== Lipids detected in human HEK293T cells expressing Edwardsiella piscicida effectors EseO or EseP [1-136 of 272] ==

Human HEK293T cells were engineered to stably express one of two type III secretion system effectors from the fish pathogen Edwardsiella piscicida, EseO or EseP, and were compared with control cells. The study reports that these effectors act on host lipid metabolism: EseO binds the fatty acid-binding protein FABP5 and EseP binds fatty acid synthase (FASN). Lipids were surveyed by untargeted liquid chromatography-mass spectrometry, and this page lists the names found across all conditions together.

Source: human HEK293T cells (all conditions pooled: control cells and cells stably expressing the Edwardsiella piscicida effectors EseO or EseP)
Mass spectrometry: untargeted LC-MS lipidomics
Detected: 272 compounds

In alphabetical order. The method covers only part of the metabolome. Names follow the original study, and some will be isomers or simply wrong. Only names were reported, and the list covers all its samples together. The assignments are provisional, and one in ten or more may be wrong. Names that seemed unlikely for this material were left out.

Arachidic acid
Behenic acid
Cer 18:1;O2/16:0
Cer 18:1;O2/17:0
Cer 18:1;O2/18:0
Cer 18:1;O2/18:2
Cer 18:1;O2/20:0
Cer 18:1;O2/20:2
Cer 18:1;O2/22:0
Cer 18:1;O2/22:1
Cholesterol
DG 14:0_16:0
DG 14:0_18:1
DG 14:0_18:2
DG 14:1_18:1
DG 16:0_16:0
DG 16:0_16:1
DG 16:0_18:0
DG 16:0_18:1
DG 16:0_18:2
DG 16:0_20:1
DG 16:0_20:4
DG 16:1_16:1
DG 16:1_18:0
DG 16:1_18:1
DG 16:1_18:2
DG 18:0_18:0
DG 18:0_18:1
DG 18:0_18:2
DG 18:0_20:1
DG 18:1_18:1
DG 18:1_18:2
DG 18:1_18:3
DG 18:1_20:1
DG 18:2_18:2
DG 18:2_20:1
FA 14:1
FA 16:1
FA 17:1
FA 18:1
FA 18:2
FA 18:3
FA 20:1
FA 20:2
FA 20:3
FA 20:4
FA 20:5
FA 22:1
FA 22:4
FA 22:5
FA 22:6
Heptadecanoic acid
HexCer 18:1;O2/14:0
HexCer 18:1;O2/16:0
HexCer 18:1;O2/16:1
HexCer 18:1;O2/18:0
HexCer 18:1;O2/18:1
HexCer 18:1;O2/20:0
HexCer 18:1;O2/20:1
HexCer 18:1;O2/22:0
HexCer 18:1;O2/22:1
Lauric acid
LPC 15:0
LPC 16:0
LPC 16:1
LPC 18:0
LPC 18:1
LPC 18:2
LPC 20:0
LPC 20:3
LPC 20:4
LPC 22:6
LPC O-16:0
LPC O-18:0
LPC P-18:1
LPE 14:0
LPE 16:0
LPE 16:1
LPE 18:0
LPE 18:1
LPE 20:1
LPE 20:2
LPE 20:3
LPE 20:4
LPE 20:5
LPE 22:4
LPE 22:5
LPE 22:6
MG 16:0
MG 16:1
MG 18:0
MG 18:1
MG 18:2
MG 20:4
Myristic acid
Palmitic acid
PC 14:0_16:0
PC 14:0_16:1
PC 16:0_16:0
PC 16:0_16:1
PC 16:0_18:0
PC 16:0_18:1
PC 16:0_18:3
PC 16:0_20:5
PC 16:1_16:1
PC 16:1_18:0
PC 16:1_18:1
PC 16:1_18:2
PC 18:0_18:1
PC 18:0_18:2
PC 18:0_20:3
PC 18:0_22:4
PC 18:1_18:1
PC 18:1_18:2
PC 18:1_20:1
PC 18:1_20:2
PC 18:1_20:3
PC O-16:0/18:2
PC O-16:0/22:5
PC O-16:0/22:6
PC O-16:0_16:0
PC O-16:0_16:1
PC O-16:0_18:0
PC O-16:0_18:1
PC O-16:0_18:3
PC O-16:0_20:1
PC O-16:0_20:4
PC O-18:0/16:1
PC O-18:0/18:0
PC O-18:0/18:3
PC O-18:0_16:0
PC O-18:0_18:1
PC O-18:0_18:2
PC O-18:0_20:4
PC O-18:1/18:0
PC O-18:1/18:3

The list covers the membrane glycerophospholipid classes PC, PE, PG, PI and PS, lyso forms of PC and PE, many ether-linked and plasmalogen PC species, sphingolipids (ceramides, hexosylceramides, sphingomyelins), neutral lipids (mono-, di- and triacylglycerols, cholesterol) and free fatty acids. Triacylglycerols are given only as total carbon and double-bond counts, and an underscore between chains means their positions on the glycerol were not assigned.